**Metabolites in cecal content of Taconic C57BL/6 mice (1 to 187 of 561)**

Cecal contents were taken from female C57BL/6 mice bought from Taconic Biosciences and analysed by untargeted liquid chromatography–tandem mass spectrometry. Mice from the Taconic barrier unit used here resist the very high blood parasite loads that Plasmodium yoelii 17XNL causes in mice from some other vendors and from another Taconic unit, which has been linked to differences in gut bacteria. The cecum is where much of the mouse's bacterial fermentation takes place, so its contents mix diet residues, host secretions and microbial products.

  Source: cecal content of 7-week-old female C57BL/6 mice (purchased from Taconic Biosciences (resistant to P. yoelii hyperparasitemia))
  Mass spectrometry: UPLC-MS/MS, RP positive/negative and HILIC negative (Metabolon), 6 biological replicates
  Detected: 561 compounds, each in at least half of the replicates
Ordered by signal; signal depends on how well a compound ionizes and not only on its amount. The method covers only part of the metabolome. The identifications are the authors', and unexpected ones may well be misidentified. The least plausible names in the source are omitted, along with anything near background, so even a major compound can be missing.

  Linoleic acid
  Oleic acid or Vaccenic acid
  Palmitic acid
  Glutamic acid
  Leucine
  5-Aminopentanoic acid
  Isoleucine
  Arginine
  Stearic acid
  Proline
  Phenylalanine
  Methionine
  Lysine
  Valine
  beta-Muricholic acid
  Hypoxanthine
  Alanine
  Tyrosine
  Aspartic acid
  Glutamine
  Citrulline
  FA 18:3
  2-Piperidone
  Threonine
  Thiamine
  Oxindole-3-acetic acid
  Asparagine
  Deoxycarnitine
  10-Hydroxystearic acid
  Taurine
  3-(3-Hydroxyphenyl)propanoic acid
  Serine
  Nicotinic acid
  Glucose
  Tauromuricholic acid
  Imidazolepropionic acid
  Deoxycholic acid
  N-Acetylputrescine
  Malonic acid
  Choline
  2-Hydroxypalmitic acid
  N-Acetylcadaverine
  Nicotinic acid riboside
  MG 18:2
  FA 20:3
  Palmitoleic acid
  Tryptophan
  Cholic acid
  alpha-Tocopherol
  Hydroxyproline
  N-Acetylglucosamine or N-Acetylgalactosamine
  MG 18:1
  Carboxyethyl-GABA
  Linoleoyl ethanolamide
  Spermidine
  Myristic acid
  Arachidonic acid
  4-Guanidinobutanoic acid
  2-Hydroxyglutaric acid
  Urocanic acid
  Dihydrocaffeic acid
  Ile-Gly
  Glycine
  MG 16:0
  Ethylmalonic acid
  Methionine sulfoxide
  Malic acid
  N-Acetylaspartic acid
  GABA
  3-Hydroxy-3-methylglutaric acid
  Guanine
  Creatine
  Genistein
  FA 20:1
  Succinic acid
  N-Acetyltaurine
  N-Methylproline
  Oleoyl ethanolamide
  DG 18:1_18:2
  Sphingosine
  2-Oxoglutaric acid
  Daidzein
  Phosphate
  Inosine
  Stearoyl ethanolamide
  1-Methylnicotinamide
  7-Methylguanine
  Pantothenic acid
  Arachidic acid
  Glyceric acid
  N-Acetylglutamic acid
  FA 22:4
  Cytidine
  Heptadecanoic acid
  Sulfate (tentative)
  DG 16:0_18:2 (tentative)
  Formiminoglutamic acid
  N-Acetylhistamine
  Nicotinamide
  Histidine
  Gly-Val
  Creatinine
  alpha-Muricholic acid
  Leu-Ala
  2-Hydroxystearic acid
  gamma-Tocopherol or beta-Tocopherol
  Pentadecanoic acid
  Phosphocholine
  DG 18:2_18:3 (tentative)
  Ribose
  FA 22:5
  Gly-Ile
  Desaminotyrosine
  Erythronic acid (tentative)
  Betaine
  DG 18:2_18:2 (tentative)
  D-Urobilin
  N6,N6,N6-Trimethyllysine
  Docosahexaenoic acid
  EPA
  Carnitine
  Pyridoxamine
  gamma-Glu-Val
  4-Pyridoxic acid
  12,13-EpOME
  Sphinganine
  Cysteine
  Val-Leu
  Hyodeoxycholic acid
  Deoxycytidine
  Leu-Gly
  Val-Gln
  12-Ketochenodeoxycholic acid
  2-Aminobutyric acid
  Ursodeoxycholic acid
  Taurocholic acid
  Stachydrine
  Val-Gly
  Gly-Leu
  7-Ketodeoxycholic acid
  7-Ketolithocholic acid
  2-Hydroxy-3-methylbutyric acid
  PE 16:0_18:2
  13-HODE or 9-HODE
  Leu-Gln (tentative)
  Pyridoxal
  Ketoleucine
  FA 22:1
  N-Formylmethionine
  Arabinose
  Methylmalonic acid
  N-Acetylarginine
  N-Acetylmethionine sulfoxide
  Cer 18:1;O2/16:0
  CAR 18:1
  N-Acetylmethionine
  FA 17:1
  Cholest-4-en-3-one
  Histamine
  2-Aminoadipic acid
  beta-Alanine
  Lithocholic acid
  Ala-Leu
  Guanosine
  Phytosphingosine
  Citric acid
  3-Methyl-2-oxovaleric acid
  N-Acetylneuraminic acid
  DG 18:1_18:1 (tentative)
  DG 16:0_18:1 (tentative)
  Xanthine
  Lactic acid
  Pyridoxine
  Uridine
  Adenine
  N2-Acetylornithine
  alpha-Tocopherol acetate
  N6-Carboxymethyllysine
  N-Acetylhistidine
  1-Methylhistamine
  NMN
  Xylose
  Uracil
  Glycitein
  PC 16:0_18:2
  Palmitoylethanolamide
  CAR 18:2 (tentative)

Free long-chain fatty acids such as linoleic, oleic and palmitic acid lead the list, followed by amino acids including glutamic acid, leucine and isoleucine. Microbial fermentation products like 5-aminopentanoic acid and 2-piperidone, and the mouse-specific bile acid beta-muricholic acid, also rank high. Soy-derived isoflavones such as genistein and daidzein are detected, consistent with a soy-containing chow.